# TG 16:0_16:1_16:1

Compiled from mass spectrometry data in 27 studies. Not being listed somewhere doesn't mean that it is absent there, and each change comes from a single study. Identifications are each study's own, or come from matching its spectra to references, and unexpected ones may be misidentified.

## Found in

* liver (Mus musculus) — 2 studies
* blood plasma (Mus musculus) — 2 studies
* embryo (Anopheles gambiae) — 1 study
* coelomic fluid (Azumapecten farreri) — 1 study
* BmN cells (Bombyx mori) — 1 study
* cultured cells (Emiliania huxleyi) — 1 study
* cultured cells (Emiliania huxleyi with Emiliania huxleyi virus) — 1 study
* blood serum (Gallus gallus) — 1 study
* HCT116 cells (Homo sapiens) — 1 study
* blood plasma (Homo sapiens) — 1 study
* HEC-1-B cells (Homo sapiens) — 1 study
* HepG2 cells (Homo sapiens) — 1 study
* cerebral cortex (Homo sapiens) — 1 study
* PANC-1 cells (Homo sapiens) — 1 study
* SW1990 cells (Homo sapiens) — 1 study
* gastrocnemius muscle (Mus musculus) — 1 study
* skin wound (Mus musculus) — 1 study
* skin (Mus musculus) — 1 study
* colon (Mus musculus) — 1 study
* C2C12 cells (Mus musculus) — 1 study
* cultured cells (Mycolicibacterium smegmatis) — 1 study
* cultured cells (Saccharomyces cerevisiae) — 1 study
* backfat (Sus scrofa) — 1 study
* abdominal subcutaneous adipose tissue (Sus scrofa) — 1 study
* perivascular adipose tissue (Sus scrofa) — 1 study
* bone marrow adipose tissue (Sus scrofa) — 1 study
* mesenteric adipose tissue (Sus scrofa) — 1 study
* epicardial adipose tissue (Sus scrofa) — 1 study
* omental adipose tissue (Sus scrofa) — 1 study
* subcutaneous adipose tissue (Sus scrofa) — 1 study
* intermuscular adipose tissue (Sus scrofa) — 1 study
* mammary adipose tissue (Sus scrofa) — 1 study
* pericardial adipose tissue (Sus scrofa) — 1 study
* perirenal adipose tissue (Sus scrofa) — 1 study
* retroperitoneal adipose tissue (Sus scrofa) — 1 study
* spleen-associated adipose tissue (Sus scrofa) — 1 study
* liver (Sus scrofa) — 1 study
* larva (Tenebrio molitor) — 1 study

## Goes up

* palmitate (0.25 mM, 24 h) vs untreated, in human HepG2 hepatoma cells: 6.5× (n=3)

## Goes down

* maternal AgTL2 knockdown vs dsGFP control, embryos at 22-24 h after laying, in embryos laid by blood-fed Anopheles gambiae females: 2.4× (n=3)
* maternal AgTL2 knockdown vs dsGFP control, embryos at 36-38 h after laying, in embryos laid by blood-fed Anopheles gambiae females: 4.3× (n=3)
* 36-38 h vs 4-6 h after laying, dsGFP control embryos, in embryos laid by blood-fed Anopheles gambiae females: 2.1× (n=3)
* ECI2 overexpression vs negative control vector, in human HCT116 colorectal cancer cells: 2.2× (n=3)
* ACSL1 shRNA knockdown vs control shRNA, in adipocytes differentiated in culture from Ovis aries preadipocytes: 1.5× (n=6)
* JTC801 (3.5 µM, 12 h) vs untreated, in human SW1990 pancreatic cancer cells: 2.2× (n=6)